**N8-Acetylspermidine**

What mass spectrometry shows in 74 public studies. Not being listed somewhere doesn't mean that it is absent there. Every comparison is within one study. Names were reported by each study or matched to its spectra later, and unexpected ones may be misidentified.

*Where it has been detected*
• feces (Mus musculus): 17 studies
• feces (Homo sapiens): 11 studies
• cecal contents (Gallus gallus): 4 studies
• urine (Homo sapiens): 4 studies
• blood serum (Homo sapiens): 3 studies
• colon contents (Mus musculus): 3 studies
• intestinal contents (Mus musculus): 3 studies
• blood plasma (Homo sapiens): 2 studies
• colon (Homo sapiens): 2 studies
• blood plasma (Mus musculus): 2 studies
• colon (Mus musculus): 2 studies
• cecal contents (Mus musculus): 2 studies
• feces (Bos taurus): 1 study
• root (Brassica rapa): 1 study
• seminal plasma (Homo sapiens): 1 study
• HK-2 cells (Homo sapiens): 1 study
• saliva (Homo sapiens): 1 study
• CD14+ monocytes (Homo sapiens): 1 study
• thrombus (Homo sapiens): 1 study
• blood serum (Mus musculus): 1 study
• duodenal contents (Mus musculus): 1 study
• jejunal contents (Mus musculus): 1 study
• ileal contents (Mus musculus): 1 study
• stomach (Mus musculus): 1 study
• testis (Mus musculus): 1 study
• feces (Panthera tigris altaica): 1 study
• blood serum (Rattus norvegicus): 1 study
• feces (Rattus norvegicus): 1 study
• intestinal contents (Rattus norvegicus): 1 study
• urine (Rattus norvegicus): 1 study
• cecal contents (Rattus norvegicus): 1 study
• liver (Rattus norvegicus): 1 study
• feces (Rhinolophus ferrumequinum): 1 study
• jejunum (Sus scrofa): 1 study

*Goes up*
• 150 g/kg wheat germ extract diet vs control diet (12 weeks) [blood serum of adult female C57BL/6 mice]: 1.8-fold (n=8)
• non-absorbable antibiotics vs saline, both after total lung irradiation [feces of mice]: 2.2-fold (n=6)
• 7 days after transplantation vs before transplantation, control-diet grafts [liver grafts of male Lewis rats used in orthotopic liver transplantation]: 4.6-fold (n=6)

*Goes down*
• chronic kidney disease vs healthy [human urine]: 2.8-fold (n=9)

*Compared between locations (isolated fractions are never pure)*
• colonic vs duodenal contents, control mice [Mus musculus]: 5.3-fold higher (n=6)